== Metabolites in dark-grown Rhododendron bailiense callus ==

Callus was started from a single sterile seedling of Rhododendron bailiense, a rare rhododendron that grows only on karst in Guizhou, China. It was kept through four 40-day subcultures on woody plant medium with the auxins 2,4-D and NAA in complete darkness. The extracts were surveyed by untargeted reverse-phase liquid chromatography–mass spectrometry in positive and negative ion modes.

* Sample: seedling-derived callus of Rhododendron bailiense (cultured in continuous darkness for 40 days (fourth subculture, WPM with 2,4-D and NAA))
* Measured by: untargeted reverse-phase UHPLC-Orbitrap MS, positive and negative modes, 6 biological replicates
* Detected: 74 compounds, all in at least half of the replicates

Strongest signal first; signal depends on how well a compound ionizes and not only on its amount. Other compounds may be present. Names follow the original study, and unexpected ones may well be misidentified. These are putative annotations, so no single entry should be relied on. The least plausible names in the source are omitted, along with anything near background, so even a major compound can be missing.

Sucrose; Citric acid; Catechin; Malic acid; Myricitrin; Quercitrin; myo-Inositol; Procyanidin B1; Epicatechin-(4beta->8)-epicatechin-(4beta->8)-catechin; Galactose; Pipecolic acid; UDP-galactose; Gluconic acid; Reynoutrin; 1-O-Caffeoylglucose; Taxifolin; Procyanidin B2; Aconitic acid; Avicularin; Phosphate; 9,10,13-Trihydroxy-11,15-octadecadienoic acid; Procyanidin.
LPC 16:0; Adenosine; LPC 18:3; Procyanidin C1; 1-O-Feruloyl-beta-D-glucose; Cinnamtannin A2; Epicatechin; Epigallocatechin; Isoleucine; Galloyl glucose; Alanine; 9,10-DiHOME; Isoquercitrin; Arbutin; Afzelin; Lysine; Succinic acid; Guaijaverin; Tyrosine; LPC 18:2; Threonine; DGDG.
Pantothenic acid; LPC 18:1; Rutin; Phosphocholine; Azelaic acid; Gallocatechin; Glycerol 3-phosphate; Glycerophosphoinositol; Epicatechin-(2beta->7,4beta->8)-epicatechin-(4beta->8)-epicatechin; Citramalic acid; 5'-Methylthioadenosine; Asparagine; 3,4-Dihydroxybenzaldehyde; Gallic acid; Astilbin; Procyanidin A2; Dihydrokaempferol; Eriodictyol 7-O-glucoside; Histidine; Protocatechuic acid; Vanillic acid; Naringenin.
Coniferin; PA 16:0_18:3; Gluconolactone; Spermidine; Serine; Caffeic acid; 3-Methyl-2-oxovaleric acid; Phenylalanine.

Sucrose, citric acid, catechin and malic acid rank highest, and sucrose probably reflects in part the sugar that plant culture media usually supply. Flavan-3-ols and their oligomers, the procyanidins, are prominent, including catechin, procyanidins B1 and B2, and an epicatechin–epicatechin–catechin trimer. Flavonol glycosides such as myricitrin and quercitrin are also abundant. All six replicates are cultures of callus cloned from one seedling, so they repeat a single genotype, not separate plants.